Title: Rhizosphere soil metabolites across three karst plantation species at severe and mild rocky desertification

Plantations of Toona sinensis, Vernicia fordii and Cornus wilsoniana in karst western Hunan were sampled at sites graded as severely or mildly rocky-desertified, a grading based on bedrock exposure, vegetation cover and soil depth. Rhizosphere soil pooled from three trees per plot was analysed by untargeted reverse-phase LC-MS in positive ion mode. Differences between groups combine tree species, site and desertification grade.

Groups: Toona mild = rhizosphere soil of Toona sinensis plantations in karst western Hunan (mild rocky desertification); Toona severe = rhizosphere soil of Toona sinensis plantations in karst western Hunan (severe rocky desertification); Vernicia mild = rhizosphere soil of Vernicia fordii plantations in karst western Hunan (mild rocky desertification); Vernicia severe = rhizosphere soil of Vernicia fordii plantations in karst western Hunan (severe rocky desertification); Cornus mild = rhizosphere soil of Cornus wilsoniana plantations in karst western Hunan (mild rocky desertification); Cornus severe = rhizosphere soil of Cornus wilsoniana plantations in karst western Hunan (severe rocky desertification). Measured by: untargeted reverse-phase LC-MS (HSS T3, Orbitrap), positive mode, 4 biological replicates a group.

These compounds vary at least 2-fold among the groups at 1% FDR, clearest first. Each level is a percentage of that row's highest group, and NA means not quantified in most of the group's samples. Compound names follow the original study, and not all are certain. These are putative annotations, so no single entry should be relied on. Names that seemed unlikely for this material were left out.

Metabolite	Toona mild	Toona severe	Vernicia mild	Vernicia severe	Cornus mild	Cornus severe
Nicotinamide	13	100	<1	17	25	54
Adenine	21	80	5	28	34	100
Trehalose	21	17	2	30	100	86
Guanine	48	100	24	54	56	65
Hypoxanthine	83	49	54	54	68	100
Proline	46	100	80	79	98	28

Nicotinamide and adenine are higher under severe than mild desertification for all three tree species, and nicotinamide was not detected in mild Vernicia soil. Trehalose is highest in Cornus soils at both grades, suggesting a species or site effect rather than one of desertification. Proline, by contrast, peaks in severe Toona soil but is lowest in severe Cornus soil.